## Metabolites of Manchurian walnut fruit exocarp at 50 versus 30 days after pollination

The green outer husk (exocarp) of Manchurian walnut (Juglans mandshurica) fruit was sampled at 30 and 50 days after pollination. The exocarp is the main site of accumulation of juglone, a toxic, allelopathic naphthoquinone that walnut makes from chorismate through a branch of the phylloquinone pathway. Metabolites were measured with a widely targeted LC-MS/MS panel using multiple reaction monitoring.

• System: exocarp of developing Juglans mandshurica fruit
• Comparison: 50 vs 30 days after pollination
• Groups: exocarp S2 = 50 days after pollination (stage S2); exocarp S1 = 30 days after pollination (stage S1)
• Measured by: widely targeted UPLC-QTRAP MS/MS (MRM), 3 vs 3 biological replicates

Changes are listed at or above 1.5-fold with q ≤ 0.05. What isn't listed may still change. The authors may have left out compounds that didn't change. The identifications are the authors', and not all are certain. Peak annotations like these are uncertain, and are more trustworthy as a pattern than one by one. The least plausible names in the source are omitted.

Of 57 compounds compared, 11 were higher and 2 lower in “exocarp S2” than in “exocarp S1”.

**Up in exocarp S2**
molecule,fold change,same direction in
"4,5,8-Trihydroxy-alpha-tetralone 5-O-[6'-O-(4''-acetoxybenzoyl)]glucoside",8.6-fold,3/3
Epicatechin,5.2-fold,3/3
Vanillic acid,4.3-fold,3/3
4-Hydroxybenzoic acid,4.3-fold,3/3
Digalloylglucose,3.1-fold,3/3
Trigonelline,2.5-fold,3/3
"4,5-Dihydroxy-1-tetralone",2.4-fold,3/3
"3,4-Dihydroxybenzaldehyde",2.3-fold,3/3
Phosphoethanolamine,2.2-fold,3/3
Syringic acid,1.8-fold,3/3
Juglanoside J,1.7-fold,3/3

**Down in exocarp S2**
name,fold change,same direction in
3-O-p-Coumaroylquinic acid,1.7-fold,3/3
5-p-Coumaroylquinic acid,1.7-fold,3/3

Several naphthalenoid compounds related to juglone are higher at 50 days, including a 4,5,8-trihydroxy-alpha-tetralone glucoside ester, 4,5-dihydroxy-1-tetralone and juglanoside J. Epicatechin and simple hydroxybenzoic acids also rise.